**Effect of the SOAT inhibitor avasimibe on kidney lipids of female mice fed a high-fat diet**

Female C57BL/6J mice aged 8 months were fed a high-fat diet (HFD-32) with or without 0.01% avasimibe for about four weeks, and their kidney lipids were profiled by untargeted LC-MS/MS in both ion modes. Avasimibe inhibits sterol O-acyltransferases SOAT1 and SOAT2 (ACAT1/2), which esterify cholesterol with fatty acids to form cholesteryl esters. The study proposed that SOAT1-dependent cholesteryl ester accumulation drives inflammation and tertiary lymphoid tissue maturation in injured kidneys.

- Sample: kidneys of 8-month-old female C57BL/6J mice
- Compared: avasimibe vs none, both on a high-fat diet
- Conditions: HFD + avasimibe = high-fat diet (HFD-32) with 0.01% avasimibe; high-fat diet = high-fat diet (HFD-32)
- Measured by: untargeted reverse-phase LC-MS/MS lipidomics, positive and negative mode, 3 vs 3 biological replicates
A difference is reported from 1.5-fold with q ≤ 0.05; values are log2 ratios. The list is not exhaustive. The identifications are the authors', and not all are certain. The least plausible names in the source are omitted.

Of 254 compounds compared, 5 were higher and 10 lower in “HFD + avasimibe” than in “high-fat diet”.

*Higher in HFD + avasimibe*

| metabolite | log2 ratio | consistent replicates |
| --- | --- | --- |
| PI 18:0_20:3 | +0.9 | 3/3 |
| PE 18:0_20:3 | +0.7 | 3/3 |
| PC 18:0_20:3 | +0.7 | 3/3 |
| PC 16:0_20:3 | +0.7 | 3/3 |
| PE 18:1_18:2 | +0.6 | 3/3 |

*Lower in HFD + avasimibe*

| molecule | log2 ratio | consistent replicates |
| --- | --- | --- |
| CE 22:6 | -1.7 | 3/3 |
| TG 16:0_22:6_22:6 | -1.6 | 3/3 |
| CE 20:4 | -1.4 | 3/3 |
| TG 18:1_20:4_22:6 | -1.3 | 3/3 |
| CE 16:1 | -1.3 | 3/3 |
| FA 20:5 | -1.2 | 3/3 |
| TG 16:0_20:4_22:6 | -0.9 | 3/3 |
| TG 18:0_20:4_22:6 | -0.9 | 3/3 |
| CE 16:0 | -0.8 | 3/3 |
| CE 18:1 | -0.7 | 3/3 |

Cholesteryl esters fall with avasimibe: CE 22:6 by 3.3-fold, CE 20:4 by 2.6-fold, and CE 16:1, CE 16:0 and CE 18:1 by 1.6- to 2.4-fold, as expected from SOAT inhibition. Triacylglycerols rich in docosahexaenoate and arachidonate also decrease, while several phospholipids carrying 20:3 rise modestly. Avasimibe also blocks intestinal SOAT2, so part of the effect may come from reduced dietary lipid absorption and not only from the kidney.